**Plasma metabolite differences between hepatocellular carcinoma patients and healthy donors (positive-mode HILIC LC-MS)**

Plasma from patients with histologically confirmed hepatocellular carcinoma (HCC) was compared with plasma from healthy donors by untargeted positive-mode HILIC Orbitrap mass spectrometry. Bile acids are made and cleared by the liver, so their plasma levels rise when liver function or bile flow is impaired, as in cirrhosis, which often underlies HCC.

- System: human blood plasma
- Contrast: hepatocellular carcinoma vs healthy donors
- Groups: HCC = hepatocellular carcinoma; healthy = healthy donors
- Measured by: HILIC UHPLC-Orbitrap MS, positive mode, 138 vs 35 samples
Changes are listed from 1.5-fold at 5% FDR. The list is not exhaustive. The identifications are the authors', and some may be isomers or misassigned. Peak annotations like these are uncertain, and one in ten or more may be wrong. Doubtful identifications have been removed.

Of 82 compounds compared, 8 were higher and 9 lower in “HCC” than in “healthy”.

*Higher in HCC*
compound	fold_change	q
Glycocholic acid	9.9×	9e-21
Cholic acid	7.6×	2e-08
Glycodeoxycholic acid	6×	4e-17
2-Piperidone	3.8×	2e-08
Phenylacetylglutamine	3.7×	1e-11
1-Methylguanosine	1.9×	6e-05
Trimethylamine N-oxide	1.7×	0.006
CAR 3:0	1.5×	3e-07

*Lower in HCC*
metabolite	fold_change	q
CAR 10:0	3.3×	2e-23
CAR 8:0	3.1×	4e-24
CAR 12:0	2.6×	1e-17
CAR 14:1	2.1×	1e-10
Ergothioneine	1.8×	1e-06
CAR 6:0	1.8×	5e-15
Stachydrine	1.7×	0.006
PE 16:0_22:6	1.6×	0.01
CAR 2:0	1.6×	3e-08

Glycine-conjugated and free bile acids show the largest rises, led by glycocholic acid. Medium- and long-chain acylcarnitines (CAR 6:0 to CAR 14:1) fall, as do ergothioneine and stachydrine, which come from the diet. Phenylacetylglutamine and trimethylamine N-oxide, both gut microbial co-metabolites, are higher in HCC, and differences may partly reflect underlying cirrhosis, diet, age or kidney function.